Fecal metabolite changes in Collaborative Cross mice after transfer to a new facility and chow

Mice of about thirty Collaborative Cross strains were sampled at 12 weeks of age at their breeding facility on PicoLab Rodent Diet 20. They were then moved to a second facility and fed its chow, and feces were sampled again eight weeks later. Fecal extracts were profiled by untargeted GC-MS. The comparison bundles a change of housing environment, a change of diet and an older age.

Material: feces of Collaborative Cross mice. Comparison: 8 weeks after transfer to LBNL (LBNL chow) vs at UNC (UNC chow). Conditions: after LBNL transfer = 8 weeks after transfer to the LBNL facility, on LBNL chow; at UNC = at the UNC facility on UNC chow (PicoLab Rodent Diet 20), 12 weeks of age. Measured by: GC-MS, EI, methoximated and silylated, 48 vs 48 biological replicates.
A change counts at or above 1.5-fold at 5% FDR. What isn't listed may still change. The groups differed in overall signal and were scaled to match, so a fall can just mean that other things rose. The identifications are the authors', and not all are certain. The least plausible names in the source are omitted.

Of 107 compounds tested, 9 were higher and 21 lower in “after LBNL transfer” than in “at UNC”.

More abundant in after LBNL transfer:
metabolite	fold_change	consistent_replicates
Sucrose	3.1-fold	40/48
Lauric acid	2.1-fold	47/48
Palmitoleic acid	2-fold	47/48
Vanillic acid	1.9-fold	42/48
Arabinose	1.8-fold	44/48
Galactose	1.8-fold	40/48
3-Hydroxybutyric acid	1.7-fold	42/48
Myristic acid	1.5-fold	46/48
Caprylic acid	1.5-fold	46/48

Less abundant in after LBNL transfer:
compound	fold_change	consistent_replicates
Leucine	6.2-fold	48/48
Isoleucine	4.3-fold	47/48
Tryptophan	4.3-fold	37/41
Tyrosine	3.6-fold	48/48
Citrulline	3.5-fold	41/48
Valine	3.2-fold	47/48
Methionine	3.1-fold	44/48
Proline	2.8-fold	42/48
4-Hydroxyphenylacetic acid	2.6-fold	46/48
Lysine	2.2-fold	45/48
5-Hydroxyindoleacetic acid	2.2-fold	44/48
Threonine	2.1-fold	39/48
2-Hydroxyisocaproic acid	2.1-fold	38/48
Glutamine	2-fold	35/48
5-Aminopentanoic acid	1.9-fold	38/48
24-Ethylcoprostanol	1.9-fold	40/48
beta-Sitosterol	1.9-fold	39/48
Alanine	1.9-fold	42/48
Maltose	1.7-fold	39/48
Campesterol	1.7-fold	39/48
Ketoleucine	1.7-fold	38/48

After the move, free amino acids fall in feces, most strongly the branched-chain leucine, isoleucine and valine and the aromatic tryptophan and tyrosine. Plant sterols (beta-sitosterol, campesterol) and the microbial sterol product 24-ethylcoprostanol also decrease, while sucrose and medium-chain fatty acids rise. Diet, facility and age all differ between the two groups, so no single one of these can be credited with the change.